## PG 18:3_18:3

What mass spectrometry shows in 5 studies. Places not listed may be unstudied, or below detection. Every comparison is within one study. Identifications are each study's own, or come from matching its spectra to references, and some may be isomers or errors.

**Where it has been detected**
• root (Brassica rapa)	1 study
• seed (Camellia weiningensis)	1 study
• fruit (Fragaria × ananassa)	1 study
• leaf (Oryza sativa)	1 study
• seedling (Oryza sativa)	1 study